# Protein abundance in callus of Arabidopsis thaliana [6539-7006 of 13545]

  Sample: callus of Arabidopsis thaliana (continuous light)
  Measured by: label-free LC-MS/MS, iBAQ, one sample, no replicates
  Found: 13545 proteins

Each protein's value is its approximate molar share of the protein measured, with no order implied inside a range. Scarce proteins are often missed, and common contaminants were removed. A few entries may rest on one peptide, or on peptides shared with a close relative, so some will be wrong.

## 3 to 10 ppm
ABC transporter B family member 21 (ABCB21); ABC transporter D family member 1 (ABCD1); ABSCISIC ACID-INSENSITIVE 5-like protein 5 (ABF2); Probable aminotransferase ACS12 (ACS12); Transcriptional adapter ADA2b (ADA2B); Protein argonaute 10 (AGO10); Histidine kinase 4 (AHK4); PHD finger protein ALFIN-LIKE 2 (AL2); ALBINO3-like protein 3, mitochondrial (ALB3L3); Acyl-acyl carrier protein thioesterase ATL3, chloroplastic (ALT3); Calcium-dependent mitochondrial ATP-magnesium/phosphate carrier protein 1 (APC1); Adenylyl-sulfate kinase 1, chloroplastic (APK1); Aminopeptidase P2 (APP2); Rac-like GTP-binding protein ARAC4 (ARAC4); Rac-like GTP-binding protein ARAC7 (ARAC7); Protein AUXIN-REGULATED GENE INVOLVED IN ORGAN SIZE (ARGOS); Two-component response regulator ARR4 (ARR4).
Probable histone chaperone ASF1A (ASF1A); SKP1-like protein 21 (ASK21); Aspartate aminotransferase, cytoplasmic isozyme 2 (ASP4); (thale cress) hypothetical protein (At1g01840); SET domain-containing protein (At1g01920); Pre-mRNA-splicing factor 18 (At1g03140); (thale cress) hypothetical protein (At1g04780); (thale cress) hypothetical protein (At1g05060); Uncharacterized protein At1g05320 (At1g05320); Uncharacterized protein At1g05430 (At1g05430); Uncharacterized protein At1g07020 (At1g07020); Calcium-dependent lipid-binding (CaLB domain) family protein (At1g07310); AT1G07840 protein (At1g07840); Uncharacterized protein At1g08160 (At1g08160); Thioredoxin-like 1-1, chloroplastic (At1g08570); rhamnogalacturonan endolyase (At1g09910); Uncharacterized protein At1g10890 (At1g10890).
Restriction endonuclease, type II-like superfamily protein (At1g13810); Uncharacterized protein At1g15400 (At1g15400); Serine-threonine kinase receptor-associated protein (At1g15470); F7H2.13 protein (At1g15790); GAG1At protein (At1g16000); (thale cress) hypothetical protein (At1g16905); Nucleolin (At1g19990); Uncharacterized protein At1g20670 (At1g20670); Vacuolar ATPase assembly protein VMA22 (At1g20770); Uncharacterized protein (At1g23170); UPF0725 protein At1g23950 (At1g23950); Uncharacterized protein At1g25420 (At1g25420); Small ribosomal subunit protein mS23 (At1g26750); F17L21.9 (At1g27300); UPF0426 protein At1g28150, chloroplastic (At1g28150); Probable polyamine transporter At1g31830 (At1g31830); AT1G31870.
Zinc finger CCCH domain-containing protein 12 (At1g32360); AT1G45688; Probable protein phosphatase 2C 12 (At1g47380); BOS complex subunit TMEM147 (At1g47640); RanBP2-type domain-containing protein (At1g48570); (thale cress) hypothetical protein (At1g50575); Uncharacterized protein At1g55360 (At1g55360); (thale cress) hypothetical protein (At1g55830); (thale cress) hypothetical protein (At1g56420); Basic-leucine zipper (BZIP) transcription factor family protein (At1g58110); Flavin-containing monooxygenase FMO GS-OX-like 4 (At1g62600); Transcription elongation factor SPT6-like (At1g63210); At1g64385 (At1g64385); F-box/kelch-repeat protein At1g64840 (At1g64840); Uncharacterized protein At1g65985 (At1g65985); AAR2 protein family (At1g66510); Methionyl-tRNA formyltransferase, mitochondrial (At1g66520).
F5A8.6 protein (At1g67150); Probable magnesium transporter NIPA4 (At1g71900); Threonylcarbamoyladenosine tRNA methylthiotransferase (At1g72090); Probable choline kinase 2 (At1g74320); DNA glycosylase superfamily protein (At1g75230); UDP-Glycosyltransferase superfamily protein (At1g75420); AT1G76460 protein (At1g76460); TPR12 (At1g78120); Probable plastidic glucose transporter 3 (At1g79820); F23A5.30 protein (At1g80940); (thale cress) hypothetical protein (At2g02730); At2g15240/F15A23.2 (At2g15240); Sorting nexin-13 (At2g15900); Calcium-dependent phosphotriesterase superfamily protein (At2g16760); Thioredoxin domain-containing protein 9 homolog (At2g18990); Gls protein (DUF810) (At2g20010); Protein FAM33A (At2g24970).
Serine/threonine-protein kinase RIO1 (At2g24990); Expressed protein (At2g26680); Oligoribonuclease (At2g26970); (thale cress) hypothetical protein (At2g30530); (thale cress) hypothetical protein (At2g33435); EF-hand domain-containing protein (At2g35800); Transmembrane protein (At2g37035); Mitochondrial carrier like protein (At2g37890); Protease inhibitor (At2g38870); Transmembrane protein (At2g39500); Expressed protein (At2g42770); Zinc ion binding protein (At2g44580); SMAD/FHA domain-containing protein (At2g45460); (thale cress) hypothetical protein (At2g45900); Late embryogenesis abundant protein LEA-2 subgroup domain-containing protein (At2g46150); Exonuclease family protein (At2g48100); Major facilitator superfamily protein (At3g01930).
tRNA (guanine(26)-N(2))-dimethyltransferase 2 (At3g02320); At3g04300 (At3g04300); Uncharacterized protein At3g04470 (At3g04470); SEC-C motif protein (At3g04950); (thale cress) hypothetical protein (At3g05050); At3g05570 (At3g05570); KH domain-containing protein At3g08620 (At3g08620); Pectate lyase (At3g09540); Heme-binding-like protein At3g10130, chloroplastic (At3g10130); AT3g11880/F26K24_17 (At3g11880); SMAD/FHA domain-containing protein (At3g13780); AT3G14900; AT3G15690; Essential protein Yae1, N-terminal (At3g15750); Uncharacterized protein (At3g18510); RNA pseudouridine synthase 4, mitochondrial (At3g19440); AP-5 complex subunit beta-like protein (At3g19870).
mRNA cap guanine-N(7) methyltransferase 1 (At3g20650); Zinc finger CCCH domain-containing protein 40 (At3g21810); Glycosyltransferase (At3g24040); RING/U-box superfamily protein (At3g26730); Cysteine/Histidine-rich C1 domain family protein (At3g27500); 3-dehydroquinate synthase (At3g28760); SEC14 cytosolic factor family protein / phosphoglyceride transfer family protein (At3g46450); AT3G49490; HXXXD-type acyl-transferase family protein (At3g50300); AP-3 complex subunit sigma (At3g50860); Zinc finger CCCH domain-containing protein 44 (At3g51120); RING/FYVE/PHD-type zinc finger family protein (At3g52100); (thale cress) hypothetical protein (At3g53940); Ataxin-3 homolog (At3g54130); DNL-type domain-containing protein (At3g54826); Protein ALP1-like (At3g55350); RRM domain-containing protein (At3g56510).
Protein-lysine N-methyltransferase At3g58470 (At3g58470); (thale cress) hypothetical protein (At3g60410); AT3G62200; Coenzyme Q-binding protein COQ10 START domain-containing protein (At4g01883); MYND-type domain-containing protein (At4g02220); (thale cress) hypothetical protein (At4g08690); Uncharacterized protein At4g09620 (At4g09620); GDSL esterase/lipase At4g10955 (At4g10955); AT4G14350; Ubiquitin fusion degradation UFD1 family protein (At4g15420); Probable protein phosphatase 2C 55 (At4g16580); Transmembrane protein (At4g16695); AT4G17010; tRNA (guanosine(18)-2'-O)-methyltransferase TARBP1 (At4g17610); Uncharacterized protein AT4g17940 (At4g17940); Receptor Serine/Threonine kinase-like protein (At4g18253); Golgin family A protein (At4g22320).
BLOC-1-related complex subunit 6 C-terminal helix domain-containing protein (At4g23330); Uncharacterized protein At4g23440 (At4g23440); AT4G23820; Protein kinase domain-containing protein (At4g24100); Transcription elongation factor (TFIIS) family protein (At4g24200); Uncharacterized protein (At4g24275); KH domain-containing protein At4g26480 (At4g26480); Probable NAD(P)H dehydrogenase (quinone) FQR1-like 1 (At4g27270); Methyltransferase-like protein 5 (At4g28830); CMP-sialic acid transporter 4 (At4g35335); Probable LRR receptor-like serine/threonine-protein kinase At4g36180 (At4g36180); At4g36190 (At4g36190); AT4G36420; AT4G38420 protein (At4g38420); L-ascorbate oxidase (At4g39830); LIMR family protein At5g01460 (At5g01460); non-specific serine/threonine protein kinase (At5g01950).
(thale cress) hypothetical protein (At5g05100); AT5g05990/K18J17_19 (At5g05990); Zinc finger CCCH domain-containing protein 51 (At5g06420); Uncharacterized protein At5g07970 (At5g07970); AT5G07980; Transcription elongation factor SPT4 homolog 1 (At5g08565); Uncharacterized protein At5g08630 (At5g08630); Thioredoxin superfamily protein (At5g11640); EMB3135 (At5g11890); Uncharacterized protein At5g12220 (At5g12220); DEUBAD domain-containing protein (At5g13950); Uncharacterized protein At5g18230 (At5g18230); (thale cress) hypothetical protein (At5g19590); Ribosomal protein (At5g20180); Mitochondrial transcription termination factor family protein (At5g23930); B3 domain-containing protein At5g25475 (At5g25475); At5g26610 (At5g26610).
AGL26 (At5g26880); ARM repeat superfamily protein (At5g27970); ER membrane protein complex subunit 2 (At5g28220); GDT1-like protein 3 (At5g36290); Uncharacterized protein At5g38360 (At5g38360); 1-aminocyclopropane-1-carboxylate oxidase homolog 10 (At5g43450); Small ribosomal subunit protein mS33 (At5g44710); (thale cress) hypothetical protein (At5g44860); AT5G47400; Putative MO25-like protein At5g47540 (At5g47540); AT5G47860; indole-3-glycerol-phosphate synthase (At5g48220); Pantoate--beta-alanine ligase (At5g48840); (thale cress) hypothetical protein (At5g49220); AT5G50650; AT5G51350; RAB6-interacting golgin (At5g51840).
Chromosome transmission fidelity-like protein (At5g52220); AT hook motif-containing protein (At5g52890); NAD(P)-binding Rossmann-fold superfamily protein (At5g53090); Probable aminotransferase TAT2 (At5g53970); DNA-binding bromodomain-containing protein (At5g55040); Uncharacterized protein (At5g55520); (thale cress) hypothetical protein (At5g57410); (thale cress) hypothetical protein (At5g58020); EngB-type G domain-containing protein (At5g58370); AT5G58660; RNA binding (RRM/RBD/RNP motifs) family protein (At5g60170); RBR-type E3 ubiquitin transferase (At5g60250); RING-type domain-containing protein (At5g62910); AT5G63040; AT5G64010; Probable LRR receptor-like serine/threonine-protein kinase At5g65240 (At5g65240); Thioredoxin superfamily protein (At5g65840).
RRM domain-containing protein (At5g66010); Chalcone-flavonone isomerase family protein (At5g66230); Autophagy-related protein 18f (ATG18F); Homeobox-leucine zipper protein ATHB-7 (ATHB-7); Chaperone protein dnaJ 6 (ATJ6); RING-H2 finger protein ATL48 (ATL48); ATP synthase subunit a-1 (ATP6-1); ATP synthase gamma chain 2, chloroplastic (ATPC2); Defensin-like protein 194 (ATTI3); AUGMIN subunit 7 (AUG7); Serine/threonine protein phosphatase 2A 57 kDa regulatory subunit B' beta isoform (B'BETA); Serine/threonine protein phosphatase 2A 59 kDa regulatory subunit B' eta isoform (B'ETA); Beta-1,3-galactosyltransferase 7 (B3GALT7); Beta carbonic anhydrase 6, mitochondrial (BCA6); Putative branched-chain-amino-acid aminotransferase 7 (BCAT7); Bet1-like SNARE 1-1 (BET11); Beta-glucosidase 10 (BGLU10).
Transcription factor bHLH81 (BHLH81); Brefeldin A-inhibited guanine nucleotide-exchange protein 4 (BIG4); Heat shock 70 kDa protein BIP3 (BIP3); BTB/POZ and MATH domain-containing protein 2 (BPM2); BRCC36B; Serine/threonine-protein kinase BRI1-like 1 (BRL1); RNA-binding protein BRN2 (BRN2); Serine/threonine-protein kinase BSK6 (BSK6); TATA-binding protein-associated factor BTAF1 (BTAF1); Probable CCR4-associated factor 1 homolog 6 (CAF1-6); Callose synthase 3 (CALS3); Protein C2-DOMAIN ABA-RELATED 10 (CAR10); Cytochrome B5-like protein (CB5LP); CBSCBSPB4; Cytochrome c-type biogenesis protein CcmE homolog, mitochondrial (CCME); Dual specificity phosphatase Cdc25 (CDC25); Cyclin-dependent kinase B1-1 (CDKB1-1).
CRM-domain containing factor CFM9, mitochondrial (CFM9); Probable chalcone--flavanone isomerase 3 (CHI3); ESCRT-related protein CHMP1A (CHMP1A); Protein CHROMATIN REMODELING 5 (CHR5); Polyadenylate-binding protein-interacting protein 12 (CID12); CIP4.1; Chlorophyllase-2 (CLH2); Calcium-binding protein CML24 (CML24); Protein COBRA (COB); Constitutive photomorphogenesis protein 10 (COP10); Cycloeucalenol cycloisomerase (CPI1); Calcium-dependent protein kinase 13 (CPK13); Calcium-dependent protein kinase 20 (CPK20); Calcium-dependent protein kinase 9 (CPK9); Calmodulin-binding receptor-like cytoplasmic kinase 3 (CRCK3); Prolycopene isomerase, chloroplastic (CRTISO); Cellulose synthase-like protein B4 (CSLB4).
Serine/threonine-protein kinase CTR1 (CTR1); Cyclin-H1-1 (CYCH1-1); Cyclin-T1-4 (CYCT1-4); CYP706A6; Cytochrome P450 71B2 (CYP71B2); Cytochrome P450 81F1 (CYP81F1); Phospholipase A1-Igamma1, chloroplastic (DALL4); Decapping 5-like protein (DCP5-L); ATP-dependent DNA helicase DDM1 (DDM1); Protease Do-like 8, chloroplastic (DEGP8); Dirigent protein 14 (DIR14); Dof zinc finger protein DOF3.1 (DOF3.1); Transcription factor-like protein DPB (DPB); Protein DETOXIFICATION 12 (DTX12); Transcription factor E2FB (E2FB); Microtubule-associated protein RP/EB family member 1A (EB1A); Serine/threonine-protein kinase EDR1 (EDR1).
Protein ELF4-LIKE 2 (EFL2); emb1379; Endonuclease 2 (ENDO2); Sugar transporter ERD6 (ERD6); PX domain-containing protein EREL1 (EREL1); GTP-binding protein ERG (ERG); Expansin-A3 (EXPA3); Long-chain-alcohol oxidase FAO4B (FAO4B); Ferrochelatase-2, chloroplastic (FC2); Formin-like protein 7 (FH7); Fimbrin-5 (FIM5); Bifunctional fucokinase/GDP-fucose pyrophosphorylase (FKGP); Fasciclin-like arabinogalactan protein 17 (FLA17); Protein FLUORESCENT IN BLUE LIGHT, chloroplastic (FLU); Protein FLX-like 3 (FLXL3); Protein farnesyltransferase subunit beta (FTB); Formiminotransferase cyclodeaminase-like protein (FTCD-L).
Probable inactive ATP-dependent zinc metalloprotease FTSHI 4, chloroplastic (FTSHI4); Probable inactive ATP-dependent zinc metalloprotease FTSHI 5, chloroplastic (FTSHI5); G-box-binding factor 4 (GBF4); Golgin candidate 2 (GC2); Gamma-tubulin complex component 4 (GCP4); 109 kDa U5 small nuclear ribonucleoprotein component GFL (GFL); Gamma-glutamylcyclotransferase 2-2 (GGCT2;2); Zinc finger protein GIS3 (GIS3); UDP-N-acetylglucosamine diphosphorylase 2 (GLCNAC1PUT2); Glucosamine 6-phosphate N-acetyltransferase (GNA1); Glycerol-3-phosphate dehydrogenase [NAD(+)] GPDHC1, cytosolic (GPDHC1); Putative glycosyltransferase 7 (GT7); Transcription factor GTE3, chloroplastic (GTE3); Heavy metal-associated isoprenylated plant protein 34 (HIPP34); High mobility group B protein 7 (HMGB7); ERAD-associated E3 ubiquitin-protein ligase HRD1B (HRD1B); Immune-associated nucleotide-binding protein 9 (IAN9).
Mitochondrial ATP-independent inner membrane protease subunit 1a (IMP1A); Importin subunit alpha-9 (IMPA9); Chromatin-remodeling ATPase INO80 (INO80); Alkaline/neutral invertase A, mitochondrial (INVA); Probable alkaline/neutral invertase D (INVD); Inositol-3-phosphate synthase isozyme 2 (IPS2); Probable beta-1,4-xylosyltransferase IRX10L (IRX10L); Jacalin-related lectin 44 (JAL44); KIN17-like protein (KIN17); Protein KINESIN LIGHT CHAIN-RELATED 3 (KLCR3); Homeobox protein knotted-1-like 4 (KNAT4); La-related protein 1B (LARP1B); Phospholipase A(1) LCAT3 (LCAT3); L-type lectin-domain containing receptor kinase IV.1 (LECRK41); Lysophospholipid acyltransferase LPEAT1 (LPEAT1); Protein SUPPRESSOR OF NPR1-1 CONSTITUTIVE 4 (LRK10L-2.6); Non-specific lipid transfer protein GPI-anchored 22 (LTPG22).
Protein LYK5 (LYK5); Transcription factor MAMYB (MAMYB); Methionine aminopeptidase 1D, chloroplastic/mitochondrial (MAP1D); 65-kDa microtubule-associated protein 7 (MAP65-7); Microtubule-associated protein 70-2 (MAP70.2); Methyl-CpG-binding domain-containing protein 5 (MBD5); Calcium uniporter protein 2, mitochondrial (MCU2); Mediator of RNA polymerase II transcription subunit 7a (MED7A); Elongation factor G-1, mitochondrial (MEFG1); Mitogen-activated protein kinase kinase kinase 1 (MEKK1); Mitogen-activated protein kinase kinase 6 (MKK6); MMS19 nucleotide excision repair protein homolog (MMS19); Vacuolar fusion protein MON1 homolog (MON1); Protein MICRORCHIDIA 1 (MORC1); Acyl carrier protein 1, mitochondrial (MTACP1); Membrane-anchored ubiquitin-fold protein 4 (MUB4); Xyloglucan galactosyltransferase MUR3 (MUR3).
Kinetochore protein NDC80 homolog (NDC80); Protein NEDD1 (NEDD1); Protein NETWORKED 1D (NET1D); NifU-like protein 1, chloroplastic (NIFU1); Protein OBERON 1 (OBE1); O-fucosyltransferase 39 (OFUT39); Protein OCTOPUS (OPS); Protein ORANGE, chloroplastic (OR); OVARIAN TUMOR DOMAIN-containing deubiquitinating enzyme 4 (OTU4); Phosphatidate phosphatase PAH2 (PAH2); Serine/threonine-protein kinase PBL27 (PBL27); Serine/threonine-protein kinase PBL35 (PBL35); PDE318; Sister chromatid cohesion protein PDS5 homolog D (PDS5D); Peroxidase 71 (PER71); Peroxidase 8 (PER8); Peroxisomal membrane protein 11D (PEX11D).
Protein PHR1-LIKE 3 (PHL3); Myb family transcription factor PHL7 (PHL7); Phytochrome D (PHYD); Probable aquaporin PIP2-8 (PIP2-8); CDP-diacylglycerol--inositol 3-phosphatidyltransferase 1 (PIS1); Probable pectinesterase/pectinesterase inhibitor 41 (PME41); DNA polymerase epsilon catalytic subunit A (POL2A); Probable transcription factor PosF21 (POSF21); Probable protein phosphatase 2C 63 (PP2C63); PsbP domain-containing protein 5, chloroplastic (PPD5); Proteinaceous RNase P 3 (PRORP3); Pre-mRNA-processing protein 40B (PRP40B); Photosystem II reaction center PSB28 protein, chloroplastic (PSB28); U-box domain-containing protein 62 (PUB62); Probable purine permease 11 (PUP11); Purine permease 14 (PUP14); Plant UBX domain-containing protein 9 (PUX9).
Vesicle-associated protein 4-3 (PVA43); Ras-related protein RABC2b (RABC2B); Ras-related protein RABE1e (RABE1E); Protein RDM1 (RDM1); Probable galactinol--sucrose galactosyltransferase 2 (RFS2); E3 ubiquitin-protein ligase RGLG1 (RGLG1); DEAD-box ATP-dependent RNA helicase 25 (RH25); DEAD-box ATP-dependent RNA helicase 26 (RH26); Rho-N domain-containing protein 1, chloroplastic (RHON1); Putative E3 ubiquitin-protein ligase RING1a (RING1A); Large ribosomal subunit protein uL13x (RPL13AC); Large ribosomal subunit protein bL28c (RPL28); DNA-directed RNA polymerase 2, chloroplastic/mitochondrial (RPOT2); Disease resistance RPP13-like protein 4 (RPP13L4); Small ribosomal subunit protein bS16cy (RPS16-1); Protein RST1 (RST1); Serine/threonine-protein kinase RUNKEL (RUK).
SAC3 family protein A (SAC3A); Serine acetyltransferase 2 (SAT2); Subtilisin-like protease SBT2.2 (SBT2.2); Subtilisin-like protease SBT4.11 (SBT4.11); Subtilisin-like protease SBT4.12 (SBT4.12); Sister chromatid cohesion protein SCC2 (SCC2); Scarecrow-like protein 1 (SCL1); Defensin-like protein 249 (SCRL7); Exocyst complex component SEC15A (SEC15A); Peptidyl serine alpha-galactosyltransferase (SERGT1); Sialyltransferase-like protein 2 (SIA2); E3 ubiquitin-protein ligase SIS3 (SIS3); Tetratricopeptide repeat protein SKI3 (SKI3); sks10; Probable transcriptional regulator SLK2 (SLK2); Structural maintenance of chromosomes protein 5 (SMC5); Structural maintenance of chromosomes protein 6B (SMC6B).
Negative regulator of systemic acquired resistance SNI1 (SNI1); Protein SPA1-RELATED 4 (SPA4); Sphingosine kinase 1 (SPHK1); Protein STRUBBELIG-RECEPTOR FAMILY 8 (SRF8); Protein SHI RELATED SEQUENCE 5 (SRS5); NAD-dependent protein deacylase SRT2 (SRT2); Starch synthase 2, chloroplastic/amyloplastic (SS2); SUB1; Protein SUPPRESSOR OF FRI 4 (SUF4); SUN domain-containing protein 3 (SUN3); SWR1-complex protein 4 (SWC4); Syntaxin-52 (SYP52); Transcription initiation factor TFIID subunit 10 (TAF10); Transcription initiation factor TFIID subunit 12 (TAF12); Protein tesmin/TSO1-like CXC 5 (TCX5); Tyrosyl-DNA phosphodiesterase 1 (TDP1); General transcription and DNA repair factor IIH subunit TFB1-1 (TFB1-1).
General transcription and DNA repair factor IIH subunit TFB2 (TFB2); General transcription and DNA repair factor IIH subunit TFB4 (TFB4); Mitochondrial import inner membrane translocase subunit TIM22-3 (TIM22-3); Serine/threonine-protein kinase TIO (TIO); TOM1-like protein 4 (TOL4); Mitochondrial import receptor subunit TOM9-2 (TOM9-2); Protein TRAUCO (TRO); Threonine synthase 2, chloroplastic (TS2); Flavonol 3-O-glucosyltransferase UGT71C4 (UGT71C4); UDP-glycosyltransferase 86A2 (UGT86A2); Vesicle-associated membrane protein 724 (VAMP724); Zinc finger protein VAR3, chloroplastic (VAR3); Vacuolar protein sorting-associated protein 22 homolog 1 (VP22-1); Vacuolar protein sorting-associated protein 2 homolog 1 (VPS2.1); Vacuolar protein sorting-associated protein 60.2 (VPS60-2); Vesicle transport v-SNARE 12 (VTI12); WD repeat-containing protein WDS homolog (WDS).
Probable WRKY transcription factor 15 (WRKY15); Probable WRKY transcription factor 39 (WRKY39); Probable WRKY transcription factor 62 (WRKY62); Wax ester synthase/diacylglycerol acyltransferase 1 (WSD1); Myosin-11 (XI-E); Myosin-14 (XI-H); DNA-repair protein XRCC1 (XRCC1); YlmG homolog protein 1-1, chloroplastic (YLMG1-1); Thioredoxin-like protein YLS8 (YLS8).